# Flag leaf specialised metabolites of spring wheat under pulsed deficit irrigation at full inflorescence

Wheat plants grown in pots received 40% of the control water amount, given all at once every eight days rather than in frequent small doses. Flag leaves were sampled 93 days after sowing, when the inflorescences had fully emerged, one day after the last watering. They were compared with flag leaves from well-watered plants of the same age. Extracts were analysed by UHPLC-QTOF-MS in negative mode, with a focus on flavonoids, benzoxazinoids and other specialised metabolites.

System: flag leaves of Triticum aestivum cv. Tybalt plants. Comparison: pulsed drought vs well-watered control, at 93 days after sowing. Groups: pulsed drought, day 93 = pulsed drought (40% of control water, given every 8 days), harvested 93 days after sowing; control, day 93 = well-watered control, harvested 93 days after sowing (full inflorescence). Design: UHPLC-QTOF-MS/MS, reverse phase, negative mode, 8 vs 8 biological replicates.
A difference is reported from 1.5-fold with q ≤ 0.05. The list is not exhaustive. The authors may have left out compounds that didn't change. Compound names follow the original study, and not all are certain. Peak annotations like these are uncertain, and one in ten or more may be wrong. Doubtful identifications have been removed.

Of 14 compounds tested, 3 were higher and 1 lower in “pulsed drought, day 93” than in “control, day 93”.

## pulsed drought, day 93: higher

| Name | Fold change | Replicates agreeing | q |
| --- | --- | --- | --- |
| Apigenin 6,8-di-C-pentoside (tentative) | 2.4× | 8/8 | 0.001 |
| Tricin O-hexoside O-deoxyhexoside | 1.8× | 8/8 | 0.001 |
| Tricin di-O-hexoside | 1.7× | 8/8 | 0.001 |

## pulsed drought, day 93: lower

| Name | Fold change | Replicates agreeing | q |
| --- | --- | --- | --- |
| Luteolin C-hexoside 2''-O-deoxyhexoside | 2.5× | 8/8 | 0.007 |

All four listed changes involve flavone glycosides. Tricin glycosides and an apigenin di-C-pentoside were higher under pulsed drought, and a luteolin C-hexoside deoxyhexoside was lower. The apigenin compound is only a tentative annotation.